## 3-Methoxycatechol sulfate

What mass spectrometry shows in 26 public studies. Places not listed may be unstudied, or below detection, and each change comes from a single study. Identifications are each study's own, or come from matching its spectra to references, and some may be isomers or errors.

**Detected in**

- blood plasma (Homo sapiens): 11 studies
- blood serum (Homo sapiens): 5 studies
- urine (Homo sapiens): 3 studies
- blood serum (Mus musculus): 3 studies
- breast milk (Homo sapiens): 2 studies
- milk (Bos taurus): 1 study
- colostrum (Homo sapiens): 1 study
- blood plasma (Mus musculus): 1 study
- blood serum (Rattus norvegicus): 1 study

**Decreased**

- EDTA blood plasma of adults | acute GvHD onset vs no GvHD, both after allogeneic stem cell transplant | 4.4-fold (n=12)
- EDTA blood plasma of adults | transplant recipients at acute GvHD onset vs healthy sibling donors | 4.5-fold (n=12)